# Metabolite changes in rat NRK-49F kidney fibroblasts treated with TGFβ1

TGFβ1 is the principal profibrotic cytokine and converts renal interstitial fibroblasts into contractile, matrix-producing myofibroblasts, a switch that is thought to be accompanied by increased glycolysis. Rat NRK-49F kidney fibroblasts carrying a non-targeting control siRNA were treated with 10 ng/mL recombinant TGFβ1 or vehicle for 24 hours. Water-soluble metabolites were then measured with a targeted LC-MS/MS panel.

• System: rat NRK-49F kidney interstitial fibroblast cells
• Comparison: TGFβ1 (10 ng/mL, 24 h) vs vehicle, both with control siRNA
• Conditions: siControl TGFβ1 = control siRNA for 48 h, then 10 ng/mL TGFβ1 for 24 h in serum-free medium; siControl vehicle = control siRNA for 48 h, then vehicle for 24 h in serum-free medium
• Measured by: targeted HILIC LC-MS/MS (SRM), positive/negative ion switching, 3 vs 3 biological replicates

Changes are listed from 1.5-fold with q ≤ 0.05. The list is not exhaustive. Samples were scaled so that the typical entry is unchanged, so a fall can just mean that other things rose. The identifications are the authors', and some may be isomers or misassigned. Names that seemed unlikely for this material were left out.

Of 132 compounds compared, 6 were higher and 3 lower in “siControl TGFβ1” than in “siControl vehicle”.

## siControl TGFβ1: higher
• Glyceraldehyde 3-phosphate — 5.7×, 3/3 agree
• Dihydroxyacetone phosphate — 5.7×, 3/3 agree
• 3-Phosphoglyceric acid — 5.2×, 3/3 agree
• Fructose 6-phosphate — 3.3×, 3/3 agree
• Ribose phosphate — 2.9×, 3/3 agree
• CMP — 2.8×, 3/3 agree

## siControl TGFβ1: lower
• Betaine — 2.7×, 3/3 agree
• Uridine — 2.7×, 3/3 agree
• myo-Inositol — 1.8×, 3/3 agree

The rises are concentrated in glycolysis: fructose 6-phosphate, the triose phosphates glyceraldehyde 3-phosphate and dihydroxyacetone phosphate, and 3-phosphoglycerate, together with ribose phosphate from the pentose phosphate branch. The osmolytes betaine and myo-inositol fall, as does uridine.